# Metabolite levels in 'Tiegun' Chinese yam (Dioscorea polystachya) tubers from 90 to 180 days after planting

Field-grown 'Tiegun' Chinese yam (Dioscorea polystachya) tubers were harvested at 90, 120, 150 and 180 days after planting. This spans early tuber enlargement through to maturity. The middle and lower parts of each tuber were extracted in methanol-water and analysed by reversed-phase LC-MS in positive ion mode. The study focuses on flavonoids such as isoflavones and flavan-3-ols, which are valued as health-promoting compounds.

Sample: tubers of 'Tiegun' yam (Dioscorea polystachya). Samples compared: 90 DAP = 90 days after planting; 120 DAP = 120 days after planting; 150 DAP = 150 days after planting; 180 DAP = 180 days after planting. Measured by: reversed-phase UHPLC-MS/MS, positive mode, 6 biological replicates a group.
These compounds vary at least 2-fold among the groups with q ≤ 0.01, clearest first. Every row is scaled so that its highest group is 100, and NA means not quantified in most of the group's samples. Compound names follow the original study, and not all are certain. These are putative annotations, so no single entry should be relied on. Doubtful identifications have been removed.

Procyanidin B2: 90 DAP = <1, 120 DAP = 46, 150 DAP = 55, 180 DAP = 100; Daidzein: 90 DAP = <1, 120 DAP = <1, 150 DAP = 100, 180 DAP = 95; Ile-Ala: 90 DAP = 2, 120 DAP = 20, 150 DAP = 19, 180 DAP = 100; N-p-Coumaroyltyramine: 90 DAP = 100, 120 DAP = 29, 150 DAP = 3, 180 DAP = 2; (E)-1-(4-Hydroxyphenyl)-7-phenyl-6-hepten-3-ol: 90 DAP = 34, 120 DAP = 100, 150 DAP = 70, 180 DAP = <1; LPC 18:2: 90 DAP = 8, 120 DAP = 33, 150 DAP = 32, 180 DAP = 100; Tyramine: 90 DAP = 100, 120 DAP = 35, 150 DAP = 18, 180 DAP = 7; LPE 18:2: 90 DAP = 9, 120 DAP = 23, 150 DAP = 29, 180 DAP = 100; N-Feruloyltyramine: 90 DAP = 64, 120 DAP = 100, 150 DAP = 4, 180 DAP = 2; MG 18:1: 90 DAP = 14, 120 DAP = 59, 150 DAP = 100, 180 DAP = 92; LPC 18:1: 90 DAP = 10, 120 DAP = 37, 150 DAP = 53, 180 DAP = 100; LPC 16:1: 90 DAP = 3, 120 DAP = 31, 150 DAP = 36, 180 DAP = 100; Pipecolic acid: 90 DAP = 19, 120 DAP = 17, 150 DAP = 18, 180 DAP = 100.
Dioscin: 90 DAP = 82, 120 DAP = 100, 150 DAP = 2, 180 DAP = 2; Xanthine: 90 DAP = 100, 120 DAP = 57, 150 DAP = 25, 180 DAP = 8; LPC 18:3: 90 DAP = 5, 120 DAP = 44, 150 DAP = 45, 180 DAP = 100; Glycerophosphocholine: 90 DAP = 100, 120 DAP = 53, 150 DAP = 35, 180 DAP = 17; LPC 16:0: 90 DAP = 22, 120 DAP = 99, 150 DAP = 59, 180 DAP = 100; Pyridoxal: 90 DAP = 100, 120 DAP = 11, 150 DAP = 12, 180 DAP = 10; 9-OxoODE: 90 DAP = 100, 120 DAP = 21, 150 DAP = 36, 180 DAP = 27; Isoleucine: 90 DAP = 79, 120 DAP = 42, 150 DAP = 21, 180 DAP = 100; Tyrosine: 90 DAP = 100, 120 DAP = 37, 150 DAP = 22, 180 DAP = 55; 9,10-DiHOME: 90 DAP = 100, 120 DAP = 62, 150 DAP = 27, 180 DAP = 21; Deoxyadenosine: 90 DAP = 100, 120 DAP = 39, 150 DAP = 14, 180 DAP = 12; MG 16:0: 90 DAP = 100, 120 DAP = 25, 150 DAP = 26, 180 DAP = 3; Nicotinamide: 90 DAP = 32, 120 DAP = 85, 150 DAP = 100, 180 DAP = 83.
Guanosine: 90 DAP = 94, 120 DAP = 100, 150 DAP = 41, 180 DAP = 33; Phenylalanine: 90 DAP = 100, 120 DAP = 40, 150 DAP = 26, 180 DAP = 77; Histidine: 90 DAP = 100, 120 DAP = 53, 150 DAP = 30, 180 DAP = 62; Naringenin: 90 DAP = 76, 120 DAP = 100, 150 DAP = 70, 180 DAP = 34; Methionine: 90 DAP = 84, 120 DAP = 39, 150 DAP = 35, 180 DAP = 100; Epicatechin: 90 DAP = 19, 120 DAP = 100, 150 DAP = 59, 180 DAP = 23; LPE 18:1: 90 DAP = 32, 120 DAP = 56, 150 DAP = 100, 180 DAP = 80; Glutamine: 90 DAP = 100, 120 DAP = 77, 150 DAP = 44, 180 DAP = 56; Pyroglutamic acid: 90 DAP = 38, 120 DAP = 69, 150 DAP = 76, 180 DAP = 100; Ile-Leu: 90 DAP = 100, 120 DAP = 77, 150 DAP = 52, 180 DAP = 30; Valine: 90 DAP = 100, 120 DAP = 87, 150 DAP = 45, 180 DAP = 86; Proline: 90 DAP = 48, 120 DAP = 85, 150 DAP = 100, 180 DAP = 62; Ala-Pro: 90 DAP = 18, 120 DAP = 75, 150 DAP = 100, 180 DAP = 74.
LPE 16:0: 90 DAP = 46, 120 DAP = 57, 150 DAP = 44, 180 DAP = 100; LPG 16:0: 90 DAP = 100, 120 DAP = 40, 150 DAP = 50, 180 DAP = 31.

Daidzein is near zero at the first two stages and is highest at 150 and 180 days, and procyanidin B2 rises steadily to peak at maturity. Epicatechin, by contrast, peaks at 120 days. Tyramine and its coumaroyl and feruloyl amides are highest at 90 or 120 days and fall sharply by 150 days, dioscin drops after 120 days, and most lysophosphatidylcholines peak at 180 days. Because the stages were harvested on different dates in the field, season and weather change along with tuber age.